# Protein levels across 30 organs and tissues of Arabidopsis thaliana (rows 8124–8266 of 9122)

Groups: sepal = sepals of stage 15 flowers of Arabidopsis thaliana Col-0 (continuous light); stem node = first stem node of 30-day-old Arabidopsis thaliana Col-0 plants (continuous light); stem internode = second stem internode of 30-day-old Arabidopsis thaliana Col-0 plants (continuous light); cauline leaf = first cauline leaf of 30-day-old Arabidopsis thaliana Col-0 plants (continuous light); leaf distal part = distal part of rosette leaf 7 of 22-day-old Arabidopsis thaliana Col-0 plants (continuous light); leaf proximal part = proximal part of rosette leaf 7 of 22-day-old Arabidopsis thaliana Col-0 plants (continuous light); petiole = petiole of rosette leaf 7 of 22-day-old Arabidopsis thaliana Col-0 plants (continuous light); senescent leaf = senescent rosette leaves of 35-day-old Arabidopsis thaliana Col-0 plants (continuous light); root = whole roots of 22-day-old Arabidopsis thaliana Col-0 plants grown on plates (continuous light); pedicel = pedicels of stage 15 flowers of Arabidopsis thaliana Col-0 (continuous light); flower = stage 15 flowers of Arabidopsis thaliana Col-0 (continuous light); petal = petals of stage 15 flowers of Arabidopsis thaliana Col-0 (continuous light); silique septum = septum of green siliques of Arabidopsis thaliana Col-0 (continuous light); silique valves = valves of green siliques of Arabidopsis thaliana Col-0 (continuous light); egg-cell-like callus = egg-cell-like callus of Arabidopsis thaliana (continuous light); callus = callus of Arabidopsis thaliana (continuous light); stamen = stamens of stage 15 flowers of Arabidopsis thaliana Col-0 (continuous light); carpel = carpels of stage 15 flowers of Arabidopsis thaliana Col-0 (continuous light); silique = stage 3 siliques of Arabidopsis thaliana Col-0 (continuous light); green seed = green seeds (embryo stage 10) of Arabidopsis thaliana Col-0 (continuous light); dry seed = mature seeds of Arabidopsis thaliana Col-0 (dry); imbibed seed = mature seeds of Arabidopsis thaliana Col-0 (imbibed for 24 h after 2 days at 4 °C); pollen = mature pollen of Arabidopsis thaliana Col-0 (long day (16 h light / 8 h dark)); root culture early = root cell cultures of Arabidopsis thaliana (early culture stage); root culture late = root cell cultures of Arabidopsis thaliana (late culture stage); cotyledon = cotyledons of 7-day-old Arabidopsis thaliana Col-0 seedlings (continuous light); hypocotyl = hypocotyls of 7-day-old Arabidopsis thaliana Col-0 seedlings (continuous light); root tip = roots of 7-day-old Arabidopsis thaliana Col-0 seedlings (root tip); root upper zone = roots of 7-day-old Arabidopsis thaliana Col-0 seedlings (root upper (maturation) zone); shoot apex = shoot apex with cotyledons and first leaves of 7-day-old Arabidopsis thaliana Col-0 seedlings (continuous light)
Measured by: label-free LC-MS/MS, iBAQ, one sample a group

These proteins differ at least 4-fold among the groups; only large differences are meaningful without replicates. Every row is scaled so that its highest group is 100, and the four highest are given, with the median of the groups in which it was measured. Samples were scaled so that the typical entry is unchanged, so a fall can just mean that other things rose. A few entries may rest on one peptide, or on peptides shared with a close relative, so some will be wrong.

| Gene | Name | Levels |
| --- | --- | --- |
| EXPA13 | Expansin-A13 | callus (100), petiole (96), root culture early (83), root culture late (82), median of 30 (50) |
| At4g36180 | Probable LRR receptor-like serine/threonine-protein kinase At4g36180 | leaf distal part (100), leaf proximal part (89), cotyledon (82), pedicel (33), median of 30 (9) |
| At4g16580 | Probable protein phosphatase 2C 55 | pollen (100), silique valves (49), leaf distal part (46), stamen (39), median of 30 (19) |
| At4g03120 | U1 small nuclear ribonucleoprotein C | flower (100), carpel (65), silique (54), pollen (54), median of 30 (31) |
| ATARLB1 |  | egg-cell-like callus (100), leaf proximal part (100), pollen (74), silique septum (64), median of 30 (32) |
| At1g63830 | PLAC8 family protein | silique septum (100), senescent leaf (71), stem node (71), stem internode (59), median of 30 (19) |
| BLOS2 | Biogenesis of lysosome-related organelles complex 1 subunit 2 | pollen (100), dry seed (28), pedicel (19), silique septum (16), median of 30 (6) |
| ASIL1 | Trihelix transcription factor ASIL1 | dry seed (100), silique (84), leaf proximal part (76), senescent leaf (75), median of 30 (37) |
| MAP65-9 | 65-kDa microtubule-associated protein 9 | pollen (100), stamen (5), petal (1), green seed (<1), median of 12 (<1) |
| ARC5 | Dynamin-like protein ARC5 | root culture early (100), cotyledon (46), dry seed (44), green seed (41), median of 30 (27) |
| At4g33930 | Cupredoxin superfamily protein | root culture early (100), root culture late (28), egg-cell-like callus (22), leaf distal part (9), median of 12 (2) |
| At1g68070 | RING-type E3 ubiquitin transferase | imbibed seed (100), senescent leaf (69), dry seed (67), green seed (64), median of 30 (24) |
| At4g20800 | Berberine bridge enzyme-like 17 | green seed (100), pollen (97), imbibed seed (62), dry seed (56), median of 28 (1) |
| At1g25530 | Lysine histidine transporter-like 6 | silique valves (100), imbibed seed (91), dry seed (63), green seed (50), median of 25 (7) |
| AT5G10700 |  | cotyledon (100), pollen (60), root culture early (48), leaf distal part (44), median of 29 (21) |
| At2g48020 | Sugar transporter ERD6-like 7 | stamen (100), leaf distal part (52), silique valves (50), pollen (47), median of 30 (22) |
| PRA1H | PRA1 family protein H | green seed (100), senescent leaf (29), imbibed seed (22), dry seed (17), median of 28 (10) |
| CRK17 | Cysteine-rich receptor-like protein kinase 17 | silique valves (100), cauline leaf (74), senescent leaf (46), leaf distal part (44), median of 30 (10) |
| At2g32450 | Uncharacterized TPR repeat-containing protein At2g32450 | silique valves (100), sepal (83), leaf proximal part (77), silique septum (66), median of 30 (22) |
| At3g09250 | Nuclear transport factor 2 (NTF2) family protein | cotyledon (100), leaf distal part (51), shoot apex (51), cauline leaf (46), median of 29 (11) |
| At3g49601 | Pre-mRNA-splicing factor | root culture late (100), callus (89), egg-cell-like callus (82), root culture early (74), median of 30 (37) |
| FPGS2 | Folylpolyglutamate synthase | cotyledon (100), shoot apex (89), leaf proximal part (86), hypocotyl (83), median of 30 (33) |
| SKIP1 | F-box protein SKIP1 | imbibed seed (100), pollen (56), root (31), dry seed (28), median of 29 (8) |
| At1g06070 | BZIP domain-containing protein | pollen (100), root culture early (93), imbibed seed (66), egg-cell-like callus (65), median of 30 (26) |
| SVR1 | Putative ribosomal large subunit pseudouridine synthase SVR1, chloroplastic | shoot apex (100), cotyledon (57), leaf distal part (41), root culture early (28), median of 29 (6) |
| At5g19630 | Alpha/beta-Hydrolases superfamily protein | silique septum (100), root culture late (95), root culture early (71), silique valves (67), median of 30 (45) |
| NET1C | Protein NETWORKED 1C | stem node (100), stem internode (74), silique valves (38), sepal (25), median of 29 (5) |
| FRO2 | Ferric reduction oxidase 2 | root tip (100), root upper zone (42), root (34), stem node (14), median of 28 (<1) |
| AT1G07135 |  | dry seed (100), root culture early (41), root (29), petiole (26), median of 11 (17) |
| PRA1F2 | PRA1 family protein F2 | root culture late (100), sepal (53), imbibed seed (49), senescent leaf (48), median of 29 (17) |
| At3g50300 | HXXXD-type acyl-transferase family protein | root upper zone (100), root (84), root tip (64), hypocotyl (42), median of 17 (2) |
| PELPK2 | Protein PELPK2 | root (100), root upper zone (88), petal (50), green seed (40), median of 11 (9) |
| DOT2 | SART-1 family protein DOT2 | root culture early (100), root culture late (91), root tip (82), carpel (64), median of 30 (41) |
| ZHD1 | Zinc-finger homeodomain protein 1 | shoot apex (100), cotyledon (52), green seed (27), leaf distal part (21), median of 26 (6) |
| CGLD27 | Protein CONSERVED IN THE GREEN LINEAGE AND DIATOMS 27, chloroplastic | cotyledon (100), leaf distal part (59), shoot apex (47), leaf proximal part (44), median of 21 (4) |
| At1g27290 | AT1G27290 protein | leaf distal part (100), leaf proximal part (80), petiole (52), cotyledon (41), median of 16 (21) |
| MUB1 | Membrane-anchored ubiquitin-fold protein 1 | stamen (100), root culture early (76), pollen (76), egg-cell-like callus (74), median of 30 (32) |
| CYS3 | Cysteine proteinase inhibitor 3 | silique valves (100), leaf distal part (98), leaf proximal part (82), cotyledon (80), median of 26 (35) |
| At4g27680 | 26S proteasome regulatory particle chain RPT6-like protein | cotyledon (100), root culture early (62), leaf distal part (60), shoot apex (55), median of 30 (26) |
| KCS2 | 3-ketoacyl-CoA synthase 2 | pedicel (100), petal (89), carpel (66), green seed (56), median of 30 (14) |
| At5g46620 | (thale cress) hypothetical protein | pollen (100), silique (84), carpel (77), pedicel (72), median of 30 (42) |
| EMB506 | Ankyrin repeat domain-containing protein EMB506, chloroplastic | shoot apex (100), cotyledon (78), leaf proximal part (69), leaf distal part (46), median of 29 (4) |
| NIH | DExH-box ATP-dependent RNA helicase DExH2 | root culture early (100), root upper zone (35), callus (33), root tip (32), median of 30 (5) |
| At4g31930 | Mitochondrial glycoprotein family protein | root (100), root upper zone (80), egg-cell-like callus (45), root culture early (35), median of 30 (17) |
| ROPGAP7 | Rho GTPase-activating protein 7 | leaf distal part (100), dry seed (80), stem internode (77), petiole (71), median of 30 (16) |
| SH3P3 | SH3 domain-containing protein 3 | petal (100), egg-cell-like callus (92), cotyledon (88), pedicel (86), median of 30 (62) |
| At4g32100 | (thale cress) hypothetical protein | green seed (100), imbibed seed (62), cotyledon (38), dry seed (37), median of 13 (2) |
| ABCB27 | ABC transporter B family member 27 | silique valves (100), callus (99), imbibed seed (85), dry seed (83), median of 30 (53) |
| SBT3.11 | Subtilisin-like protease SBT3.11 | dry seed (100), silique septum (4), pedicel (3), carpel (3), median of 27 (<1) |
| ABA4 | Protein ABA DEFICIENT 4, chloroplastic | petal (100), stamen (64), stem internode (63), cauline leaf (59), median of 28 (16) |
| RPT6B | 26S proteasome regulatory subunit 8 homolog B | egg-cell-like callus (100), root culture late (85), root culture early (59), pollen (54), median of 30 (22) |
| HDA6 | Histone deacetylase 6 | root culture early (100), egg-cell-like callus (98), root culture late (75), carpel (74), median of 30 (34) |
| At3g09210 | (thale cress) hypothetical protein | shoot apex (100), cotyledon (73), leaf distal part (50), leaf proximal part (42), median of 27 (3) |
| At3g25640 | Protein MIZU-KUSSEI 1 | cauline leaf (100), silique valves (82), leaf distal part (62), leaf proximal part (61), median of 30 (19) |
| AT5G58210 |  | egg-cell-like callus (100), imbibed seed (72), callus (72), dry seed (67), median of 30 (6) |
| LARP1C | La-related protein 1C | root culture early (100), pollen (86), root tip (82), egg-cell-like callus (61), median of 30 (36) |
| At4g04614 | At4g04614 | root culture late (100), callus (59), carpel (55), petal (45), median of 30 (21) |
| BHLH129 | Transcription factor bHLH129 | egg-cell-like callus (100), callus (92), root culture early (26), root upper zone (26), median of 17 (4) |
| At2g43720 | FAM136A-like protein (DUF842) | silique valves (100), silique septum (71), root culture early (69), dry seed (66), median of 25 (32) |
| At2g43620 | Endochitinase At2g43620 | carpel (100), senescent leaf (77), silique septum (73), stem node (60), median of 25 (17) |
| At1g04780 | (thale cress) hypothetical protein | silique valves (100), pedicel (88), egg-cell-like callus (84), sepal (60), median of 30 (30) |
| At1g11040 | DNAJ chaperone C-terminal domain-containing protein | pollen (100), stamen (18), imbibed seed (13), senescent leaf (7), median of 26 (2) |
| At4g34310 | Alpha/beta-Hydrolases superfamily protein | pollen (100), root culture early (35), egg-cell-like callus (22), stamen (20), median of 30 (4) |
| At5g16890 | Exostosin family protein | pollen (100), root culture early (35), stamen (31), flower (24), median of 30 (12) |
| At2g33600 | CRL2 | cotyledon (100), leaf proximal part (95), leaf distal part (76), petiole (63), median of 30 (27) |
| SKIP17 | F-box protein SKIP17 | root culture early (100), root culture late (59), pollen (20), carpel (5), median of 30 (2) |
| At4g19610 | Nucleotide/nucleic acid binding protein | root culture early (100), egg-cell-like callus (43), root culture late (36), callus (35), median of 30 (7) |
| QCT | Glutaminyl-peptide cyclotransferase | root culture late (100), silique valves (91), dry seed (83), pollen (83), median of 30 (45) |
| MAA3 | Probable helicase MAGATAMA 3 | stamen (100), root upper zone (70), root tip (64), root culture early (56), median of 30 (30) |
| BIG2 | Brefeldin A-inhibited guanine nucleotide-exchange protein 2 | pollen (100), green seed (82), root culture late (71), leaf distal part (61), median of 30 (41) |
| UKL1 | Uridine/cytidine kinase UKL1, chloroplastic | root culture early (100), green seed (90), root culture late (89), pollen (78), median of 30 (36) |
| TCP3 | Transcription factor TCP3 | carpel (100), flower (74), hypocotyl (33), shoot apex (12), median of 16 (4) |
| AT1G50120 |  | pollen (100), green seed (47), leaf proximal part (42), leaf distal part (35), median of 30 (23) |
| SCPL38 | Serine carboxypeptidase-like 38 | pollen (100), stamen (23), carpel (10), silique septum (9), median of 25 (<1) |
| At5g19151 | Uncharacterized protein | pollen (100), dry seed (79), silique (33), imbibed seed (27), median of 30 (15) |
| At4g27720 | Molybdate-anion transporter | pedicel (100), pollen (86), petiole (86), leaf distal part (72), median of 29 (26) |
| At4g35320 | (thale cress) hypothetical protein | silique (100), pedicel (78), stem node (60), cauline leaf (43), median of 22 (11) |
| NUP160 | Nuclear pore complex protein NUP160 | egg-cell-like callus (100), callus (94), root culture early (78), imbibed seed (57), median of 30 (30) |
| AT2G43230 |  | pollen (100), stamen (9), stem node (3), callus (2), median of 20 (<1) |
| MEE40 | Pentatricopeptide repeat-containing protein At3g53700, chloroplastic | shoot apex (100), cotyledon (96), leaf distal part (75), cauline leaf (52), median of 30 (10) |
| XI-B | Myosin-8 | pollen (100), stamen (20), flower (6), imbibed seed (5), median of 30 (2) |
| AHL29 | AT-hook motif nuclear-localized protein 29 | callus (100), root tip (70), imbibed seed (67), green seed (62), median of 18 (28) |
| At3g19360 | Zinc finger CCCH domain-containing protein 39 | senescent leaf (100), root culture early (36), root tip (12), root culture late (11), median of 20 (3) |
| GSTU10 | Glutathione S-transferase U10 | senescent leaf (100), root (50), callus (46), root upper zone (44), median of 29 (9) |
| At1g30680 | Twinkle homolog protein, chloroplastic/mitochondrial | egg-cell-like callus (100), root culture early (89), shoot apex (68), callus (56), median of 30 (18) |
| At3g52460 | Late embryogenesis abundant protein LEA-2 subgroup domain-containing protein | pollen (100), stamen (9), green seed (5), root upper zone (3), median of 9 (3) |
| QSOX2 | Sulfhydryl oxidase 2 | pollen (100), silique valves (75), cauline leaf (58), root culture early (57), median of 30 (40) |
| PMEI11 | Pectinesterase inhibitor 11 | senescent leaf (100), leaf proximal part (55), cauline leaf (40), leaf distal part (39), median of 21 (4) |
| MSRB7 | Peptide methionine sulfoxide reductase B7 | root tip (100), senescent leaf (54), root upper zone (16), root (10), median of 11 (2) |
| At2g03780 | At2g03780 | egg-cell-like callus (100), root culture late (82), callus (52), dry seed (29), median of 30 (10) |
| APUM23 | Pumilio homolog 23 | root culture early (100), root culture late (37), egg-cell-like callus (31), root upper zone (24), median of 30 (4) |
| PIP5K9 | Phosphatidylinositol 4-phosphate 5-kinase 9 | dry seed (100), petal (6), cauline leaf (6), sepal (5), median of 27 (2) |
| At3g53390 | Transducin/WD40 repeat-like superfamily protein | pollen (100), senescent leaf (85), stamen (63), silique septum (62), median of 30 (36) |
| At1g28570 | GDSL esterase/lipase At1g28570 | silique valves (100), senescent leaf (70), silique septum (59), sepal (54), median of 26 (16) |
| SRF6 | Protein STRUBBELIG-RECEPTOR FAMILY 6 | leaf proximal part (100), leaf distal part (96), stem internode (75), cotyledon (70), median of 29 (45) |
| IPT9 | tRNA dimethylallyltransferase 9 | shoot apex (100), cotyledon (45), root tip (35), root culture early (27), median of 27 (13) |
| At1g13860 | Probable methyltransferase PMT4 | pollen (100), stamen (19), root (12), imbibed seed (8), median of 25 (2) |
| LAX3 | Auxin transporter-like protein 3 | leaf proximal part (100), root upper zone (95), root tip (87), stem internode (79), median of 28 (19) |
| TAP46 | PP2A regulatory subunit TAP46 | silique (100), leaf proximal part (91), petiole (77), pollen (76), median of 30 (34) |
| FTCD-L | Formiminotransferase cyclodeaminase-like protein | pollen (100), cotyledon (56), pedicel (56), sepal (49), median of 30 (19) |
| At5g20550 | (thale cress) hypothetical protein | petal (100), root tip (39), callus (23), root (18), median of 21 (2) |
| At3g13224 | Uncharacterized protein At3g13224 | green seed (100), imbibed seed (100), dry seed (86), root upper zone (77), median of 30 (35) |
| RPP13L4 | Disease resistance RPP13-like protein 4 | petiole (100), cauline leaf (98), leaf proximal part (90), leaf distal part (83), median of 30 (22) |
| At1g49245 | At1g49245 | dry seed (100), imbibed seed (45), root culture early (23), egg-cell-like callus (16), median of 15 (10) |
| At4g24270 | RRM domain-containing protein | egg-cell-like callus (100), root culture late (80), root culture early (70), callus (55), median of 30 (26) |
| FLS3 | Flavonol synthase 3 | root (100), green seed (55), root upper zone (46), root tip (44), median of 18 (<1) |
| At2g37680 | Glucose-induced degradation-like protein | root culture early (100), pollen (92), root tip (52), root culture late (47), median of 29 (31) |
| At1g65560 | Zinc-binding dehydrogenase family protein | petal (100), dry seed (81), green seed (80), imbibed seed (75), median of 30 (35) |
| At5g65860 | Protein arginine N-methyltransferase 2 | root culture early (100), root tip (63), egg-cell-like callus (57), shoot apex (40), median of 30 (14) |
| CKB1 | Casein kinase II subunit beta-1 | egg-cell-like callus (100), imbibed seed (97), dry seed (75), root culture early (69), median of 30 (41) |
| AT4G15960 |  | stem internode (100), petal (60), cauline leaf (52), root upper zone (49), median of 30 (11) |
| At5g15680 | (thale cress) hypothetical protein | pollen (100), stamen (36), root upper zone (35), cauline leaf (34), median of 30 (21) |
| MitHPPK/DHPS | Folate synthesis bifunctional protein, mitochondrial | cauline leaf (100), leaf proximal part (95), stem internode (85), silique valves (83), median of 30 (55) |
| TTL4 | TPR repeat-containing thioredoxin TTL4 | root culture early (100), silique (42), senescent leaf (39), imbibed seed (16), median of 29 (6) |
| AFB3 | Protein AUXIN SIGNALING F-BOX 3 | egg-cell-like callus (100), silique valves (38), shoot apex (27), root culture late (26), median of 30 (14) |
| PSB27-2 | Photosystem II D1 precursor processing protein PSB27-H2, chloroplastic | pedicel (100), leaf distal part (59), sepal (55), shoot apex (51), median of 22 (28) |
| 3AT2 | Coumaroyl-CoA:anthocyanidin 3-O-glucoside-6''-O-coumaroyltransferase 2 | senescent leaf (100), silique (12), carpel (11), petiole (9), median of 8 (5) |
| CRRSP13 | Putative cysteine-rich repeat secretory protein 13 | pollen (100), stamen (9), flower (3), cauline leaf (2), median of 15 (<1) |
| OFUT24 | O-fucosyltransferase 24 | dry seed (100), senescent leaf (18), root tip (9), leaf distal part (8), median of 18 (3) |
| 4CL3 | 4-coumarate--CoA ligase 3 | silique (100), pedicel (70), carpel (65), shoot apex (45), median of 28 (7) |
| KTI12 | Protein KTI12 homolog | egg-cell-like callus (100), dry seed (97), stamen (96), imbibed seed (58), median of 30 (30) |
| At1g17350 | Probable complex I intermediate-associated protein 30 | root culture late (100), root culture early (67), callus (66), root tip (65), median of 30 (29) |
| RECQL1 | ATP-dependent DNA helicase Q-like 1 | shoot apex (100), root culture early (5), egg-cell-like callus (5), leaf proximal part (3), median of 25 (<1) |
| At3g58470 | Protein-lysine N-methyltransferase At3g58470 | root culture early (100), root culture late (62), egg-cell-like callus (41), root tip (30), median of 30 (14) |
| SWAP1 | SUPPRESSOR-OF-WHITE-APRICOT/SURP RNA-binding domain containing protein 1 | root culture late (100), root culture early (61), imbibed seed (60), green seed (55), median of 30 (28) |
| OFUT7 | O-fucosyltransferase 7 | pollen (100), stamen (21), imbibed seed (9), stem internode (6), median of 23 (2) |
| DIM1A | Ribosomal RNA small subunit methyltransferase | root culture early (100), root culture late (77), carpel (35), root tip (34), median of 30 (9) |
| AT5G53670 |  | dry seed (100), stem internode (16), green seed (6), egg-cell-like callus (2), median of 5 (6) |
| LON2 | Lon protease homolog 2, peroxisomal | imbibed seed (100), cotyledon (89), dry seed (80), pollen (70), median of 30 (45) |
| LOH1 | Ceramide synthase LOH1 | pollen (100), root culture early (29), callus (21), root (21), median of 29 (11) |
| CRY1 | Cryptochrome-1 | cotyledon (100), leaf proximal part (92), leaf distal part (79), shoot apex (63), median of 30 (25) |
| At1g06750 | P-loop containing nucleoside triphosphate hydrolases superfamily protein | pollen (100), stamen (14), flower (3), petiole (2), median of 21 (1) |
| UDP-GALT1 | UDP-galactose transporter 1 | carpel (100), silique (69), stamen (66), callus (55), median of 29 (21) |
| AMT1-2 | Ammonium transporter 1 member 2 | root upper zone (100), root tip (49), root (27), silique septum (16), median of 21 (3) |
| HMG2 | 3-hydroxy-3-methylglutaryl-coenzyme A reductase 2 | green seed (100), root culture early (31), root tip (22), root upper zone (17), median of 24 (3) |
| At5g17570 | TatD related DNase | imbibed seed (100), dry seed (77), pollen (36), root culture early (24), median of 30 (9) |
| At3g47200 | UPF0481 protein At3g47200 | callus (100), egg-cell-like callus (84), root (66), root upper zone (58), median of 26 (4) |
| At4g33490 | Eukaryotic aspartyl protease family protein | silique valves (100), silique septum (74), stem internode (59), senescent leaf (34), median of 26 (9) |
| AT5G42760 |  | cotyledon (100), sepal (46), shoot apex (44), hypocotyl (42), median of 24 (12) |
| MPK12 | Mitogen-activated protein kinase 12 | sepal (100), silique valves (65), senescent leaf (64), dry seed (50), median of 28 (12) |
| AT5G43140 |  | pollen (100), callus (24), stamen (19), silique septum (13), median of 29 (6) |
| CID7 | Polyadenylate-binding protein-interacting protein 7 | imbibed seed (100), callus (62), dry seed (59), egg-cell-like callus (59), median of 30 (24) |
| At1g73170 | P-loop containing nucleoside triphosphate hydrolases superfamily protein | cotyledon (100), cauline leaf (86), leaf proximal part (75), sepal (59), median of 30 (9) |